**Polar metabolites and lipids in feces of control mice (HILIC, positive ion mode)**

Fecal pellets from control mice were analysed in a study testing whether spirulina supplementation prevents fatty liver by reshaping the gut microbiota and its metabolites. Feces combine remnants of the diet, bile, shed host cells and bacterial metabolism. Positive-mode HILIC favours amines, amino acids, nucleosides, choline-containing lipids and acylcarnitines.

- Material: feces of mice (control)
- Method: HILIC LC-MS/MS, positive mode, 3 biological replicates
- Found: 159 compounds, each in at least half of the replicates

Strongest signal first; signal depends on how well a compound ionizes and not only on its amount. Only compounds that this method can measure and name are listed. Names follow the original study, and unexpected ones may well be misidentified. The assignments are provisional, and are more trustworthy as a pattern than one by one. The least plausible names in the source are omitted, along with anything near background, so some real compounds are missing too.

rank	name
1	Adenosine
2	Sphingosine
3	Choline
4	LPC 16:0
5	5-Aminopentanoic acid
6	Betaine
7	SPB 18:0;O2
8	Adenine
9	Valine
10	LPC 18:0
11	Proline
12	Hypoxanthine
13	N1,N8-Diacetylspermidine
14	Leucine
15	PC 16:0_20:4
16	CAR 18:0
17	CAR 18:1
18	LPC 18:1
19	CAR 16:0
20	Creatinine
21	PC 16:0_18:2
22	Arginine
23	Creatine
24	Val-Leu
25	Phenylalanine
26	N-Acetylarginine
27	Nicotinamide
28	PC 16:0_18:1
29	Taurine
30	1-Methylguanine
31	LPC 18:2
32	Carnitine
33	CAR 18:2
34	PC 18:0_20:4
35	Arg-Pro
36	Ala-Val
37	DG 16:0_18:2
38	N1-Acetylspermidine
39	LPC 15:0
40	Ile-Leu
41	Leu-Trp
42	Deoxyadenosine
43	Ile-Val
44	PC 38:5
45	Thiamine
46	LPC 16:1
47	Stercobilin
48	Hyp-Pro
49	PC 16:0_22:6
50	Inosine
51	Alanine
52	Val-Gln
53	LPC 14:0
54	CAR 16:1
55	LPC 20:4
56	Methionine
57	Glycerophosphocholine
58	N-Acetylcadaverine
59	Pro-Val
60	Ile-Ile
61	GABA
62	Urocanic acid
63	CAR 14:0
64	Glutamic acid
65	Arg-Phe
66	Ornithine
67	N-Acetylhistidine
68	Stachydrine
69	N6,N6,N6-Trimethyllysine
70	Riboflavin
71	LPE 18:1
72	PC 32:2
73	N6-Acetyllysine
74	DG 18:2_18:2
75	2-Aminobutyric acid
76	Urobilin
77	Hyocholic acid
78	Tyrosine
79	Pipecolic acid
80	Kynurenic acid
81	Lys-Leu
82	Citrulline
83	N1-Methyl-2-pyridone-5-carboxamide
84	N2-Acetylornithine
85	CAR 2:0
86	Maltose
87	CAR 14:1
88	Taurocholic acid
89	Leu-Phe
90	LPC 17:0
91	4-Guanidinobutanoic acid
92	Ile-Pro
93	Cytosine
94	Leu-Glu
95	HODE
96	Histidine
97	DG 18:1_18:2
98	Gly-Lys
99	Trp-Pro
100	LPE 15:0
101	Pro-Leu
102	Phe-Val
103	Pantetheine
104	Guanine
105	Val-Pro
106	Pro-Thr
107	Threonine
108	Leu-Ala
109	LPE 16:1
110	Pyridoxine
111	Phe-Pro
112	Ile-Thr
113	Hyp-Ala
114	Lys-Pro
115	Val-Lys
116	Glutamine
117	Histamine
118	Biliverdin
119	Lys-Val
120	Pro-Glu
121	Lys-Gly
122	Phosphocholine
123	LPE 18:2
124	Val-Val
125	N-Acetylgalactosamine
126	CAR 12:0
127	Dihydrothymine
128	Arg-Ala
129	Pyropheophorbide a
130	DG 16:0_18:1
131	Lys-Ala
132	PE 18:2_18:2
133	Arg-Val
134	Pro-Pro
135	S-Adenosylmethionine
136	Phe-Gly
137	Glu-Arg
138	1-Methylnicotinamide
139	Cytidine
140	Asp-Lys
141	Hyp-Val
142	LPE 20:4
143	Tauro-beta-muricholic acid
144	Thr-Val
145	Pro-Ala
146	Guanidoacetic acid
147	Val-Arg
148	Val-His
149	Leu-Arg
150	His-Leu
151	Thr-Leu
152	Lys-Gln
153	Guanosine
154	Ala-Ser
155	His-Pro
156	Arg-Gln
157	Arg-Gly
158	Glutarylcarnitine
159	Ala-Pro

Nucleosides and bases such as adenosine, adenine and hypoxanthine rank high, alongside amino acids, many short peptides and choline-containing phospholipids. Stercobilin and urobilin are bile pigment breakdown products formed by gut bacteria and are characteristic of feces. Pyropheophorbide a is a chlorophyll breakdown product, most likely from plant material in the diet.